Resting serum metabolites of male natural bodybuilders compared with untrained men

Fasted resting serum from male natural bodybuilders, who belonged to one foundation with shared rules on dietary supplements, was compared with that of untrained men using untargeted negative-mode LC-MS. The groups differ in habitual diet and supplement use as well as in training.

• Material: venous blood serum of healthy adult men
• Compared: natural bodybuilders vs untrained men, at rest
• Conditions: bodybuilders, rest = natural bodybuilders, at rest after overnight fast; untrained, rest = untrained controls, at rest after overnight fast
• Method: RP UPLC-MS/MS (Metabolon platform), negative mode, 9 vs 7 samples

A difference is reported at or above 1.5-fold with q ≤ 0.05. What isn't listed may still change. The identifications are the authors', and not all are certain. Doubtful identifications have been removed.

Of 343 compounds compared, 9 were higher and 9 lower in “bodybuilders, rest” than in “untrained, rest”.

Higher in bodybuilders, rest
Metabolite	Fold change	Replicates agreeing	q
4-Methylcatechol sulfate	120×	8/8	0.005
Hydroxy-CMPF (tentative)	5.8×	9/9	0.005
CMPF	3×	8/8	0.05
EPA	2.8×	9/9	0.003
Docosahexaenoic acid	2.5×	9/9	0.003
2,3-Dihydroxy-2-methylbutanoic acid	2.1×	4/4	0.05
Corticosterone	1.8×	7/7	0.05
Pantothenic acid	1.8×	9/9	0.02
4-Pyridoxic acid	1.6×	9/9	0.05

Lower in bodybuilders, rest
Compound	Fold change	Replicates agreeing	q
Glycochenodeoxycholic acid	3.3×	8/9	0.05
Androstanediol monosulfate	2.8×	9/9	0.05
5alpha-Androstane-3beta,17beta-diol disulfate	2.5×	9/9	0.05
Androsterone glucuronide	2.4×	8/9	0.05
Pregnenetriol disulfate (tentative)	2.2×	9/9	0.05
Tetrahydrocortisone glucuronide	2.1×	7/7	0.05
2-Hydroxylauric acid	1.9×	8/9	0.05
Octadecanedioic acid	1.9×	8/8	0.05
2-Hydroxydecanedioic acid	1.9×	9/9	0.03

Bodybuilders show lower levels of a series of sulfated and glucuronidated androgen, pregnane and cortisol metabolites. The omega-3 fatty acids EPA and DHA are higher, together with CMPF and hydroxy-CMPF, a furan fatty acid metabolite linked to fish intake; diet or supplements may explain this rather than training itself. The very large rise in 4-methylcatechol sulfate, a diet-derived conjugate, most likely also reflects intake.